Metabolites of cultured Vibrio harveyi cells by positive-ion reverse-phase LC-MS

Vibrio harveyi is a marine bacterium that causes disease in farmed fish and shellfish. Untreated cells were grown under standard conditions, washed and extracted with cold methanol/acetonitrile/water. The extracts were analysed by reverse-phase UPLC-high-resolution MS in positive ion mode.

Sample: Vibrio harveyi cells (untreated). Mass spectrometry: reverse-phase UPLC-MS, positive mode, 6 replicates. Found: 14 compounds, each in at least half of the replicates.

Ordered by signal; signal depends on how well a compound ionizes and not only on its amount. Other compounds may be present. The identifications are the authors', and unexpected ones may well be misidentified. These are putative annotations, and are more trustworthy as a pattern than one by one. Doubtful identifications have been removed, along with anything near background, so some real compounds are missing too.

• PE 16:0_16:1
• LPE 18:1
• LPE 16:1
• LPE 14:0
• Pro-Ile
• Cyclo(Leu-Pro)
• Cyclo(Phe-Pro)
• Coenzyme Q8
• Fructose
• 5'-Methylthioadenosine
• AMP
• Histidine
• NAD+
• CMP

Phosphatidylethanolamine and several lysophosphatidylethanolamines dominate the signal, as expected for a Gram-negative membrane. The cyclic dipeptides cyclo(Leu-Pro) and cyclo(Phe-Pro) are diketopiperazines known to be made by Vibrio species. Coenzyme Q8 is the usual ubiquinone of gamma-proteobacteria.